## Fatty acids in medium conditioned by mouse cancer-associated adipocytes with and without Zeb1 induction, under SCD1 inhibition

Mouse 3T3-derived adipocytes with tetracycline-inducible Zeb1 were co-cultured with EO771 mouse breast cancer cells for six days, with Zeb1 either induced or not. Both sets were given 100 nM A939572 over the same period. A939572 inhibits stearoyl-CoA desaturase 1, the enzyme that turns palmitate and stearate into palmitoleate and oleate. After the cancer cells were removed, the adipocytes were kept for two days in low-glucose medium with 2% fetal bovine serum, and the fatty acids in that medium were measured as methyl esters by targeted GC-MS.

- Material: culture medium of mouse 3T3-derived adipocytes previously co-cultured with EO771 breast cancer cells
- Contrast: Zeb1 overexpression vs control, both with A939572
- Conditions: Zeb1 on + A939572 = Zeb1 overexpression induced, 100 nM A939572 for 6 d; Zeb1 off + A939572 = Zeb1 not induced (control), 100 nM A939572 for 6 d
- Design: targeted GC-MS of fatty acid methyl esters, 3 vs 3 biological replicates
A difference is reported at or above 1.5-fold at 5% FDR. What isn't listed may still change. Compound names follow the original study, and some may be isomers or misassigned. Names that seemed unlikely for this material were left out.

Of 34 compounds compared, none was higher and 23 lower in “Zeb1 on + A939572” than in “Zeb1 off + A939572”.

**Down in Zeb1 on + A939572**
- Methyl linolenate: 3.9×
- Methyl octanoate: 3.2×
- Methyl linoleate: 3.1×
- Methyl 11Z,14Z-eicosadienoate: 2.5×
- Methyl tridecanoate: 2.5×
- Methyl docosahexaenoate: 2.4×
- Methyl palmitoleate: 2.3×
- Methyl pentadecanoate: 2.3×
- Methyl gamma-linolenate: 2.3×
- Methyl docosapentaenoate: 2.3×
- Methyl myristate: 2.3×
- Methyl 10Z-heptadecenoate: 2.2×
- Methyl docosatetraenoate: 2.2×
- Methyl arachidonate: 2.1×
- Methyl oleate: 2×
- Methyl heptadecanoate: 2×
- Methyl eicosapentaenoate: 2×
- Methyl nervonate: 1.8×
- Methyl dodecanoate: 1.7×
- Methyl palmitate: 1.7×
- Methyl stearate: 1.6×
- Methyl arachidate: 1.5×
- Methyl behenate: 1.5×

With the desaturase inhibitor present, inducing Zeb1 still lowered a broad range of fatty acids in the medium. This includes desaturase products such as palmitoleate and oleate as well as essential polyunsaturated fatty acids, which points to a general reduction in release rather than a change in desaturation alone.